Steatotic rat liver grafts 7 days after transplantation versus before (positive-ion LC-MS)

Donor Lewis rats were fed a methionine-choline deficient diet for about four weeks, which impairs phosphatidylcholine synthesis and fat export and produces macrovesicular steatosis. Their livers were sampled at the start of cold ischemia and 7 days after orthotopic transplantation into normally fed recipients. Metabolites were profiled by reversed-phase UHPLC-MS/MS in positive ion mode.

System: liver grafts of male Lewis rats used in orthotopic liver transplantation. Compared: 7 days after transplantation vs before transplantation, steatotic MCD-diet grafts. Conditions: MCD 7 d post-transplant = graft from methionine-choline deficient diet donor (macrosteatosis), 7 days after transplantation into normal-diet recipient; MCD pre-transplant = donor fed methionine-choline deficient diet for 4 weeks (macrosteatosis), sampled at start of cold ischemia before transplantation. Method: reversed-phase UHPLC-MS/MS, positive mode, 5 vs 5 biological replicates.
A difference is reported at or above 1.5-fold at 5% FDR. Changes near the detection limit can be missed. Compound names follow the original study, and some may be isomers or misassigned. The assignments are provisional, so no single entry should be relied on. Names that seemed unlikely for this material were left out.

Of 137 compounds compared, none was higher and 1 lower in “MCD 7 d post-transplant” than in “MCD pre-transplant”.

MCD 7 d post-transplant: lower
Glutamine: 2.4×, 5/5 agree.

Glutamine is lower in the grafts one week after transplantation. The liver both makes and consumes glutamine, and a regenerating organ draws on it for nucleotide and amino sugar synthesis.